# 2-Hydroxy-4-(methylthio)butanoic acid

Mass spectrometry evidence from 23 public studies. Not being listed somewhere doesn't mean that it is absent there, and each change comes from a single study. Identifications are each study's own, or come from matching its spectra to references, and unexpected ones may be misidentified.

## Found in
* blood plasma (Homo sapiens) [6 studies]
* blood serum (Mus musculus) [5 studies]
* feces (Homo sapiens) [4 studies]
* urine (Homo sapiens) [2 studies]
* blood serum (Homo sapiens) [2 studies]
* feces (Gallus gallus) [1 study]
* H1792 cells (Homo sapiens) [1 study]
* colostrum (Homo sapiens) [1 study]
* glioblastoma xenograft (Homo sapiens with Mus musculus) [1 study]
* Panc 10.05 cells (Homo sapiens) [1 study]
* cecal contents (Mus musculus) [1 study]
* blood plasma (Mus musculus) [1 study]
* placenta (Mus musculus) [1 study]
* fetal serum (Mus musculus) [1 study]
* striatum (Mus musculus) [1 study]
* feces (Mus musculus) [1 study]
* cecal content (Rattus norvegicus) [1 study]
* blood serum (Rattus norvegicus) [1 study]
* blood serum (Sus scrofa) [1 study]

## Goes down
* calorie restriction (fasted overnight) vs ad libitum feeding (not fasted), in blood serum of 87-week-old female C57BL/6J mice: 1.6× (n=8)
* 8 h time-restricted feeding (fasted overnight) vs ad libitum feeding (not fasted), in blood serum of 87-week-old female C57BL/6J mice: 1.7× (n=7)
* antibiotic treatment vs untreated, in feces of female C57BL/6J mice: quantified only in control (n=8)